Title: Polar metabolites in an isoniazid-resistant katG mutant versus its drug-susceptible parent in Mycobacterium tuberculosis mc2 6206

The katG gene encodes a catalase-peroxidase that detoxifies hydrogen peroxide and activates the prodrug isoniazid, so loss of KatG is a common route to isoniazid resistance. Here a spontaneous isoniazid-resistant mutant with a katG frameshift (KatG L458QfsX27) is compared with its parent strain, the avirulent H37Rv derivative mc2 6206. Both strains were grown in supplemented 7H9 broth and harvested in mid-log phase. Their polar metabolites were profiled by HILIC LC-MS in negative ion mode.

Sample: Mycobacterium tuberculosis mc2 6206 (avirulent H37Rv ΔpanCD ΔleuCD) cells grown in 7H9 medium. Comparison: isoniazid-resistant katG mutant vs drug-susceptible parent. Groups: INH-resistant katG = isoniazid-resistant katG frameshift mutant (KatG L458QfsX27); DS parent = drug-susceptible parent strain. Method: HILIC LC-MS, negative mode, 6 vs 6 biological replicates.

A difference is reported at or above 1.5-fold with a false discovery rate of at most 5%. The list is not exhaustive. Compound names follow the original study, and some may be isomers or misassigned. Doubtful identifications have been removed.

Of 71 compounds compared, 3 were higher and 5 lower in “INH-resistant katG” than in “DS parent”.

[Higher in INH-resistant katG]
compound	factor	q
Aspartic acid	2.8-fold	0.004
cAMP	2.2-fold	0.009
Malic acid	2.1-fold	0.007

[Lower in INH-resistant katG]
molecule	factor	q
Acetyl-CoA	2-fold	0.004
Glycerol 3-phosphate	1.9-fold	0.005
2-Oxoglutaric acid	1.9-fold	0.009
NADH	1.8-fold	0.04
Carbamoylaspartic acid	1.8-fold	0.04

In the katG mutant, aspartate and malate are higher while carbamoylaspartate, the first committed intermediate of pyrimidine synthesis, is lower. This points to altered flux from aspartate into nucleotide metabolism, alongside lower 2-oxoglutarate, acetyl-CoA and NADH. The mutant arose spontaneously, so some differences could come from other mutations it carries.